Metabolites detected in rice seedling shoots by negative-mode LC-MS

The above-ground parts of two-week-old seedlings of a pigmented indica rice variety were profiled by untargeted reverse-phase LC-MS in negative ion mode. The samples came from wild-type plants and from a CRISPR/Cas9 loss-of-function mutant of OsTTG1, a WD40 protein that helps activate anthocyanin genes, each either grown at 28 °C or chilled at 8 °C for 24 hours. The list gives the compounds named across all of these samples together.

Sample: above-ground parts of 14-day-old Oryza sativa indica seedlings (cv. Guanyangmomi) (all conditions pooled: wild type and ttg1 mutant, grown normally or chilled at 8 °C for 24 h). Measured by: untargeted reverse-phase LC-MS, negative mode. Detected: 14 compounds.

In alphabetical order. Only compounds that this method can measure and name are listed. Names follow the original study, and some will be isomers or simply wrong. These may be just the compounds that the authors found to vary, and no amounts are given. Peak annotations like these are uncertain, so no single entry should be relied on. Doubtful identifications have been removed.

1-O-Caffeoylglucose
3-Dehydroshikimic acid
Chlorogenic acid
Galactinol
Glu-Leu
Glu-Phe
Gluconic acid
Isoquercitrin
Isoschaftoside
Luteolin
Malic acid
Sedoheptulose 7-phosphate
Shikimic acid
Threonic acid

Many of the names belong to the shikimate and phenylpropanoid pathways, including shikimic and 3-dehydroshikimic acid, chlorogenic acid and caffeoylglucose, along with flavonoids such as luteolin, isoquercitrin and the C-glycosyl flavone isoschaftoside. Central metabolites such as malic acid, sedoheptulose 7-phosphate and the raffinose-family precursor galactinol also appear. Because conditions were pooled, the list does not show which compounds come from the mutant or from chilled plants.